# Soyasaponin III

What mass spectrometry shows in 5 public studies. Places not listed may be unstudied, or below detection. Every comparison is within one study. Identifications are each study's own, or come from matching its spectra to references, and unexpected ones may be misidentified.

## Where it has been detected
- leaf (Glycine max)  2 studies
- cecal contents (Mus musculus)  2 studies
- root (Glycine max)  1 study
- seed (Glycine max)  1 study
- stem (Glycine max)  1 study
- leaf (Lathyrus pratensis)  1 study
- fine root (Lathyrus pratensis)  1 study
- leaf (Lotus corniculatus)  1 study
- fine root (Lotus corniculatus)  1 study
- leaf (Medicago x varia)  1 study
- fine root (Medicago x varia)  1 study
- fine root (Vicia cracca)  1 study